Leaf metabolite differences between ino80 and wild-type Arabidopsis thaliana 12 h after Botrytis cinerea infection (positive ion mode)

INO80 encodes the ATPase of a chromatin-remodelling complex, and ino80 mutant Arabidopsis is less susceptible to the necrotrophic grey mould fungus Botrytis cinerea. Leaves from mutant and wild-type plants were harvested 12 h after inoculation with a spore suspension. Metabolites were profiled by untargeted reverse-phase LC-MS/MS in positive ion mode.

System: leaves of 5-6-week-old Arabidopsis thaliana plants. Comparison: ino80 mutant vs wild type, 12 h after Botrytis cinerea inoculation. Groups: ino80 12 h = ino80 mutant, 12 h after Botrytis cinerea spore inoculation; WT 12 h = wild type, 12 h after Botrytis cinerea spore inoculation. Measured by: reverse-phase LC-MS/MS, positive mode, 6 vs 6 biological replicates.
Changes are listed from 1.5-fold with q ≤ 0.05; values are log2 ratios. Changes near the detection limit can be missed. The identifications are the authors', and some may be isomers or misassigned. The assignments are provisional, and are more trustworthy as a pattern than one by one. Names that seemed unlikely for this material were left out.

Of 92 compounds compared, 10 were higher and 6 lower in “ino80 12 h” than in “WT 12 h”.

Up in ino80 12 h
{"Compound": "LPC 18:3", "Log2 ratio": "+1.3", "Same direction in": "6/6"}
{"Compound": "Glutamine", "Log2 ratio": "+1.2", "Same direction in": "6/6"}
{"Compound": "Arginine", "Log2 ratio": "+1.2", "Same direction in": "6/6"}
{"Compound": "LPC 16:0", "Log2 ratio": "+1.2", "Same direction in": "6/6"}
{"Compound": "AMP", "Log2 ratio": "+1.0", "Same direction in": "6/6"}
{"Compound": "9-OxoOTrE", "Log2 ratio": "+0.9", "Same direction in": "6/6"}
{"Compound": "4-Hydroxycinnamic acid", "Log2 ratio": "+0.8", "Same direction in": "6/6"}
{"Compound": "Lysine", "Log2 ratio": "+0.8", "Same direction in": "6/6"}
{"Compound": "LPC 18:2", "Log2 ratio": "+0.6", "Same direction in": "6/6"}
{"Compound": "Nicotinic acid", "Log2 ratio": "+0.6", "Same direction in": "6/6"}

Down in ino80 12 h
{"Name": "Ascorbigen", "Log2 ratio": -2.8, "Same direction in": "6/6"}
{"Name": "Jasmonic acid", "Log2 ratio": -1.1, "Same direction in": "6/6"}
{"Name": "Dehydroascorbic acid", "Log2 ratio": -1.0, "Same direction in": "6/6"}
{"Name": "Sedoheptulose", "Log2 ratio": -0.8, "Same direction in": "6/6"}
{"Name": "Nicotinamide", "Log2 ratio": -0.6, "Same direction in": "6/6"}
{"Name": "Uracil", "Log2 ratio": -0.6, "Same direction in": "6/6"}

Ascorbigen, which forms from indole-3-carbinol (released from indole glucosinolates) and ascorbate, is strongly reduced in the mutant (about 6.8-fold), together with lower jasmonic acid and dehydroascorbic acid. Lysophosphatidylcholines (LPC 18:3, 16:0 and 18:2) are higher, as are glutamine, arginine and AMP.